Title: Metabolites in rumen fluid of beef cattle at slaughter (rumen community type A)

Rumen fluid was drained from beef cattle right after the rumen was opened at slaughter, filtered through muslin and frozen in a phosphate-buffered glycerol solution. All animals ended the trial on a barley, silage and maize-grains basal diet, though some had briefly received the red seaweed Asparagopsis taxiformis months earlier. The animals had been assigned to rumen community type A, a microbiome state dominated by the ciliate protozoa Isotricha and Entodinium. Metabolites were profiled by untargeted reverse-phase LC-MS/MS.

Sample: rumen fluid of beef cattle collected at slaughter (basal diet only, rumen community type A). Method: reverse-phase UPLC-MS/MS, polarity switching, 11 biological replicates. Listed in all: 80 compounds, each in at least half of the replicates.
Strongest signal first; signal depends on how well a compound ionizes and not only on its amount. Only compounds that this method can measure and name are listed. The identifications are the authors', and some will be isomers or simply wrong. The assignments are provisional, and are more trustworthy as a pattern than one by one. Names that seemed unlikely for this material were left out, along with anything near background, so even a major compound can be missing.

Choline
Adenosine
Hypoxanthine
Proline
Adenine
Azelaic acid
Nicotinic acid
Guanine
Valine
Pantothenic acid
Glutamic acid
Histamine
Cytosine
Guanosine
Isoleucine
Leucine
Indole-3-acetic acid
Inosine
Pipecolic acid
Xanthine
Methionine
Phenethylamine
Thiamine
Hexose
Uridine
Betaine
Pyridoxamine
Carnitine
N-Acetylmuramic acid
Putrescine
Lysine
Alanine
Tryptamine
Thymidine
Pyridoxal
Urocanic acid
Deoxyinosine
Aspartic acid
N-Acetylglucosamine
Deoxycytidine
Methionine sulfoxide
Threonine
Cadaverine
Thymine
Uracil
3-(3-Hydroxyphenyl)propanoic acid
Cytidine
Ala-Pro
Xylobiose
Hydrocinnamic acid
Phenylalanine
4-Hydroxyproline
Pyridoxine
Pyroglutamic acid
Tryptophan
Tyramine
GABA
Deoxyuridine
CMP
Tyrosine
3-Ureidopropionic acid
Agmatine
Indolelactic acid
2-Oxobutanoic acid
3-Methyl-2-oxovaleric acid
Phosphocholine
Ketoleucine
Glutamine
Histidine
Leu-Ala
Citrulline
Arginine
Gly-Leu
CAR 2:0
p-Cresol
Syringic acid
Glycine
CAR 3:0
Creatine
Gly-Val

Nucleosides and purine bases such as adenosine, hypoxanthine, adenine, guanine, inosine and xanthine rank high, consistent with turnover of microbial nucleic acids. Amines typical of microbial amino acid decarboxylation (histamine, phenethylamine, tryptamine, putrescine, cadaverine) and the bacterial cell-wall sugar N-acetylmuramic acid are also detected.